## Metabolites detected in feces of male BALB/c mice by negative-mode reverse-phase LC-MS

Feces were collected from male BALB/c mice before oral challenge with a multidrug-resistant monophasic variant of Salmonella Typhimurium. The mice were later grouped by whether or not they developed diarrhea after infection. This list combines both groups and reports the metabolites annotated by untargeted reverse-phase LC-MS in negative ion mode. Mouse feces contain host-derived, diet-derived and gut-microbial compounds together.

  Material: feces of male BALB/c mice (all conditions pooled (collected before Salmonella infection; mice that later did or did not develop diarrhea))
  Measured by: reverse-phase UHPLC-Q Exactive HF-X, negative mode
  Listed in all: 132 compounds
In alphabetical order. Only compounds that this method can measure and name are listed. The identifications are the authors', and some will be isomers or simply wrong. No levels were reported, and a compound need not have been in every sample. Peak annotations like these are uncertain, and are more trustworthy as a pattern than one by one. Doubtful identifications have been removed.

  12-HETE
  13-HODE
  2-Hydroxy-3-methylpentanoic acid
  2-Hydroxybutyric acid
  2-Hydroxyglutaric acid
  2-Hydroxyisocaproic acid
  2-Isopropylmalic acid
  3-Hydroxy-3-methylglutaric acid
  3-Hydroxy-7,12-dioxocholanoic acid
  3-Methyl-2-oxovaleric acid
  3-Methylhistidine
  3-Oxocholic acid
  3-Ureidopropionic acid
  4-Ethylphenol
  4-Hydroxyphenylacetic acid
  4-Hydroxyphenyllactic acid
  4-Hydroxyphenylpyruvic acid
  4-Pyridoxic acid
  7-Ketolithocholic acid
  Adenine
  Ala-Ala
  Ala-Gly
  Ala-Ile
  Ala-Leu
  Ala-Ser
  Ala-Val
  Allantoin
  Arachidonic acid
  Aspartic acid
  Azelaic acid
  Benzoic acid
  Cer 34:0;O3
  Cer 34:1;O3
  Chenodeoxycholic acid
  Cholesterol sulfate
  Cinnamoylglycine
  Citramalic acid
  Citric acid
  Daidzein 4'-sulfate
  Deoxycholic acid
  Deoxyguanosine
  Deoxyinosine
  Deoxyribose
  Deoxyuridine
  Dihydroferulic acid
  Docosahexaenoic acid
  Dodecanedioic acid
  Enterodiol
  Enterolactone
  FA 20:1
  Ferulic acid
  Fumaric acid
  Genistein
  Glu-Ala
  Glu-Thr
  Glu-Tyr
  Glu-Val
  Gluconic acid
  Glucosamine
  Glucuronic acid
  Glutamic acid
  Glutaric acid
  Gly-Hyp
  Gly-Leu
  Glyceric acid
  Glycerophosphoinositol
  Glycitein
  Guanosine
  His-Pro
  Ile-Glu
  Ile-Ser
  Imidazolelactic acid
  Indolelactic acid
  Indoxyl sulfate
  Inosine
  Isethionic acid
  Isocitric acid
  Kynurenic acid
  Leu-Ala
  Leu-Asp
  Leu-Trp
  Leu-Val
  LPC 18:1
  LPC 18:2
  LPC 20:4
  LPE 16:1
  LPE 18:0
  LPE 18:1
  LPE 18:2
  Malic acid
  Malonic acid
  Methylsuccinic acid
  N-Acetylaspartic acid
  N-Acetylglutamic acid
  N-Acetylglutamine
  N-Acetylleucine
  N-Acetylneuraminic acid
  N-Acetylphenylalanine
  N-Acetylvaline
  N2-Acetyllysine
  N2-Acetylornithine
  Orotic acid
  p-Cresol sulfate
  PE 36:4
  Phenol sulfate
  Phenylalanine
  Phenylpyruvic acid
  Phosphate
  Pimelic acid
  Pro-Hyp
  Pro-Leu
  Pseudouridine
  Rhamnose
  S-Adenosylhomocysteine
  Serine
  Stercobilin
  Suberic acid
  Succinic acid
  Taurine
  Taurodeoxycholic acid
  Tetradecanedioic acid
  Thr-Leu
  Threonic acid
  Threonine
  Thymidine
  Tryptophan
  Uric acid
  Uridine
  Val-Leu
  Val-Phe
  Xanthine
  Xanthosine

Many of the names come from gut bacteria, which turn host bile acids into secondary forms such as deoxycholic and 7-ketolithocholic acid and aromatic amino acids into compounds such as indolelactic acid, 4-hydroxyphenyllactic acid and 4-ethylphenol. The soy isoflavones genistein, glycitein and daidzein sulfate and the lignan metabolites enterodiol and enterolactone most likely come from plant material in the chow. The dipeptides were matched by mass and fragmentation, so isomers with the same residues in a different order may not be told apart.